## Extracellular metabolites of an engineered fumarate-producing Saccharomyces cerevisiae strain versus wild type

The producer strain was built on a model-designed chassis lacking the serine biosynthesis genes SER3 and SER33, which makes it need glycine, plus a knockout disrupting the TCA cycle intended to make the cells secrete fumarate. It was grown in glucose minimal medium supplemented with glycine, while the wild type was grown without it, and culture supernatants were compared by targeted GC-MS.

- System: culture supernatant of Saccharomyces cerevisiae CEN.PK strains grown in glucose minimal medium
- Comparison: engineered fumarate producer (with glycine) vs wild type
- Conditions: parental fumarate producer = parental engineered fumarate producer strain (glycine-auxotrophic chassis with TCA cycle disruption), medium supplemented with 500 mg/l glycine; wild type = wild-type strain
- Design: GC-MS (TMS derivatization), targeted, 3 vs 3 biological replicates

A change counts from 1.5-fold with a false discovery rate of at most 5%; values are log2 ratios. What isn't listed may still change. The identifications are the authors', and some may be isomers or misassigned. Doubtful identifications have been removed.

Of 16 compounds compared, 4 were higher and none lower in “parental fumarate producer” than in “wild type”.

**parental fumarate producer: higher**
Metabolite	Log2 fold change	Consistent replicates
Fumaric acid	+8.2	3/3
Ornithine	+2.5	3/3
2-Oxoglutaric acid	+1.8	3/3

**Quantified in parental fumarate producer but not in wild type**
Compound	Replicates detected
Succinic acid	3/3

Fumaric acid is by far the largest increase, in line with the TCA cycle disruption designed to make the strain secrete it, and succinic acid is detected only in the producer. Ornithine and 2-oxoglutaric acid also rise. Because only the producer received glycine, part of the difference may reflect the medium rather than the genotype.